# Phospholipid and sphingomyelin species detected by HILIC in human N/TERT-1 keratinocytes

N/TERT-1 cells are immortalised human epidermal keratinocytes grown in serum-free medium. They were exposed either to an ethanol vehicle or to oligomycin plus antimycin A, which inhibit mitochondrial ATP synthase and complex III, for 2 hours, then allowed to recover for 24 hours. During that time damaged mitochondria are cleared by mitophagy. Lipids were extracted with methyl tert-butyl ether and measured by targeted multiple reaction monitoring after hydrophilic interaction chromatography, which separates lipids by head-group class.

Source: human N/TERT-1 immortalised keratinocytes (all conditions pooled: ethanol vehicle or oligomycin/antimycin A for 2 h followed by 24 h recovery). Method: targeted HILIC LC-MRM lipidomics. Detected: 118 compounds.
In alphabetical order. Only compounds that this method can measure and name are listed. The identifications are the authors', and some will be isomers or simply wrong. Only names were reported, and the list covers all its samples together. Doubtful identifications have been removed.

LPC 14:0
LPC 16:0
LPC 16:1
LPC 18:0
LPC 18:1
LPC 18:2
LPC 20:3
LPC 20:4
LPC 22:5
LPC 22:6
LPC O-16:0
LPE 16:0
LPE 16:1
LPE 18:0
LPE 18:1
LPE 18:2
LPE 20:4
LPE 22:6
PC 14:0_16:0
PC 14:0_18:1
PC 16:0_16:0
PC 16:0_16:1
PC 16:0_18:0
PC 16:0_18:1
PC 16:0_18:2
PC 16:0_20:3
PC 16:0_20:4
PC 16:0_22:5
PC 16:0_22:6
PC 16:1_18:1
PC 18:0_18:1
PC 18:0_18:2
PC 18:0_20:3
PC 18:0_20:4
PC 18:0_22:5
PC 18:0_22:6
PC 18:1_18:1
PC 18:1_18:2
PC 18:1_20:4
PC O-16:0/18:1
PC O-16:0/20:4
PC O-16:1/20:4 or PC P-16:0/20:4
PE 16:0_18:1
PE 16:0_18:2
PE 16:0_20:3
PE 16:0_20:4
PE 16:0_22:4
PE 16:0_22:5
PE 16:0_22:6
PE 16:1_18:1
PE 18:0_18:1
PE 18:0_18:2
PE 18:0_20:3
PE 18:0_20:4
PE 18:0_22:4
PE 18:0_22:5
PE 18:0_22:6
PE 18:1_18:1
PE 18:1_18:2
PE 18:1_20:3
PE 18:1_20:4
PE 18:1_22:4
PE 18:1_22:5
PE 18:1_22:6
PE O-16:1/16:0 or PE P-16:0/16:0
PE O-16:1/18:0 or PE P-16:0/18:0
PE O-16:1/18:1 or PE P-16:0/18:1
PE O-16:1/18:2 or PE P-16:0/18:2
PE O-16:1/20:3 or PE P-16:0/20:3
PE O-16:1/20:4 or PE P-16:0/20:4
PE O-16:1/22:4 or PE P-16:0/22:4
PE O-16:1/22:5 or PE P-16:0/22:5
PE O-16:1/22:6 or PE P-16:0/22:6
PE O-18:1/16:0 or PE P-18:0/16:0
PE O-18:1/18:0 or PE P-18:0/18:0
PE O-18:1/18:1 or PE P-18:0/18:1
PE O-18:1/18:2 or PE P-18:0/18:2
PE O-18:1/20:3 or PE P-18:0/20:3
PE O-18:1/20:4 or PE P-18:0/20:4
PE O-18:1/22:4 or PE P-18:0/22:4
PE O-18:1/22:5 or PE P-18:0/22:5
PE O-18:1/22:6 or PE P-18:0/22:6
PE O-18:2/16:0 or PE P-18:1/16:0
PE O-18:2/18:0 or PE P-18:1/18:0
PE O-18:2/18:1 or PE P-18:1/18:1
PE O-18:2/18:2 or PE P-18:1/18:2
PE O-18:2/20:4 or PE P-18:1/20:4
PE O-18:2/22:4 or PE P-18:1/22:4
PE O-18:2/22:5 or PE P-18:1/22:5
PE O-18:2/22:6 or PE P-18:1/22:6
PG 16:0_16:1
PG 16:0_18:0
PG 16:0_18:1
PG 16:0_18:2
PG 18:0_18:1
PG 18:0_18:2
PG 18:1_18:2
SM 32:0;O2
SM 32:1;O2
SM 33:1;O2
SM 34:1;O2
SM 34:2;O2
SM 35:1;O2
SM 36:0;O2
SM 36:1;O2
SM 36:2;O2
SM 37:1;O2
SM 38:1;O2
SM 38:2;O2
SM 39:1;O2
SM 40:0;O2
SM 40:1;O2
SM 40:2;O2
SM 41:1;O2
SM 41:2;O2
SM 42:1;O2
SM 42:2;O2
SM 42:3;O2

This list names the species detected across both conditions and gives no amounts. It spans lysophosphatidylcholines and lysophosphatidylethanolamines, diacyl and ether-linked phosphatidylcholines and phosphatidylethanolamines (many of the latter ethanolamine plasmalogen candidates), phosphatidylglycerols and sphingomyelins. Ether and plasmalogen forms cannot be told apart by this method, so most of these species are reported with both possible assignments.